Trifluridine versus DMSO vehicle in human Hep-G2 cells: reversed-phase metabolites (positive mode)

Hep-G2 human hepatoblastoma cells were exposed for 2 h to 1 mM trifluridine, a fluorinated thymidine analogue used as an antiviral and anticancer drug, or to the DMSO vehicle. Metabolites were measured by reversed-phase LC-MS in positive ion mode.

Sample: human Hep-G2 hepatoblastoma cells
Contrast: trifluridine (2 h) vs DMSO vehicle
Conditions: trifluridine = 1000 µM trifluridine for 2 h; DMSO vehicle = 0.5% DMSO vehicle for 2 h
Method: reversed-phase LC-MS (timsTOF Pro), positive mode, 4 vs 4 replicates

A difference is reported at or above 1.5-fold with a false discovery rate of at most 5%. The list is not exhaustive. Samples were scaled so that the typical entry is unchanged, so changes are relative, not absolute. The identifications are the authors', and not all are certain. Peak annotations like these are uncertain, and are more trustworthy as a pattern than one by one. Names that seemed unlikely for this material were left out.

Of 76 compounds tested, 1 was higher and none lower in “trifluridine” than in “DMSO vehicle”.

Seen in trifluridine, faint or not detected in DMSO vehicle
Trifluridine; 4/4 replicates

Trifluridine itself is detected in treated cells and not in vehicle-treated cells.